# TG 46:3

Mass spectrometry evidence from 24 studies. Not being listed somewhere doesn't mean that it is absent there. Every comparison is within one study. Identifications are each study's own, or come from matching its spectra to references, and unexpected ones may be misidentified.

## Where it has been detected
  blood plasma (Homo sapiens); 4 studies
  blood serum (Homo sapiens); 2 studies
  young adult (Caenorhabditis elegans); 1 study
  cultured cells (Chaetoceros tenuissimus); 1 study
  seed (Chenopodium quinoa); 1 study
  kidney marrow (Danio rerio); 1 study
  blood (Homo sapiens); 1 study
  Huh7 cells (Homo sapiens); 1 study
  heart left ventricle (Homo sapiens); 1 study
  breast cancer cell lines (Homo sapiens); 1 study
  urine (Homo sapiens); 1 study
  breast milk (Homo sapiens); 1 study
  esophageal squamous cell carcinoma cells (Homo sapiens); 1 study
  OVCAR-8 cells (Homo sapiens); 1 study
  gastrocnemius muscle (Mus musculus); 1 study
  heart (Mus musculus); 1 study
  brown adipose tissue (Mus musculus); 1 study
  ovary (Mytilus edulis); 1 study
  cultured cells (Saccharomyces cerevisiae); 1 study
  berry (Vitis vinifera); 1 study
  ocean water column (microbial community); 1 study

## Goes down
  human blood serum | chronic hepatitis B immune tolerant phase vs healthy | 2.1x (n=18)

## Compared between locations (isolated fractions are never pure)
  Mytilus edulis | ovary vs testis | 11x higher (n=43)